GC-MS metabolites in nasal mucus from people with chronic rhinosinusitis and normal smell

Nasal mucus was collected from patients with chronic rhinosinusitis by placing a polyurethane sponge in the middle nasal meatus under endoscopic guidance and eluting the absorbed mucus by centrifugation. These patients had normal olfactory function on the Sniffin' Sticks test of odour threshold, discrimination and identification. Small polar metabolites and fatty acids were chemically derivatized and profiled by gas chromatography-mass spectrometry with electron ionization.

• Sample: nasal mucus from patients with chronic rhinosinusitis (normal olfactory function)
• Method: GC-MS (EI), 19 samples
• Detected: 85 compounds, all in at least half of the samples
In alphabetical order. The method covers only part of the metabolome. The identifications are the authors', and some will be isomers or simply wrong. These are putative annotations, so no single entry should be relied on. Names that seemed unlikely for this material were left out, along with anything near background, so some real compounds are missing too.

1,5-Anhydroglucitol; 2-Aminoadipic acid; 2-Aminobutyric acid; 2-Hydroxy-3-methylbutyric acid; 2-Hydroxybutyric acid; 2-Hydroxyglutaric acid; 2-Oxobutanoic acid; 2-Oxoglutaric acid; 3,4-Dihydroxybutyric acid; 3-Hydroxybutyric acid; 3-Hydroxyisovaleric acid; 3-Methyl-2-oxovaleric acid; 3-Phosphoglyceric acid; 4-Hydroxyphenylacetic acid; 4-Hydroxyproline; Aconitic acid; Adenosine; Alanine.
Allantoin; alpha-Tocopherol; Arachidonic acid; Ascorbic acid; Asparagine; Aspartic acid; beta-Alanine; Cholesterol; Citric acid; Citrulline; Creatinine; Cysteine; Ethanolamine; Fructose; Fumaric acid; Glucose; Glucose 6-phosphate; Glutamic acid.
Glyceric acid; Glycerol; Glycerol 3-phosphate; Glycine; Guanosine; Hexose; Hypoxanthine; Inosine; Isoleucine; Ketoleucine; Lactic acid; Lauric acid; Leucine; Linoleic acid; Lysine; Malic acid; Methionine; MG 16:0.
Monostearin; myo-Inositol; Myristic acid; N-Acetylglucosamine; Nicotinic acid; Oleic acid; Ornithine; Palmitic acid; Palmitoleic acid; Phenylalanine; Phosphoethanolamine; Proline; Pseudouridine; Putrescine; Pyroglutamic acid; Pyruvic acid; Ribose; Serine.
Stearic acid; Succinic acid; Taurine; Threonine; Tryptophan; Tyrosine; Uracil; Urea; Uric acid; Uridine; Urocanic acid; Valine; Xanthine.

The detected compounds are mostly amino acids, sugars and polyols, central-carbon organic acids such as lactate, citrate and succinate, and free fatty acids. The purine breakdown chain is well covered, including hypoxanthine, xanthine, inosine and uric acid, along with urea and allantoin. Because mucus is secreted fluid mixed with plasma exudate and shed cells, the profile reflects more than the epithelium alone.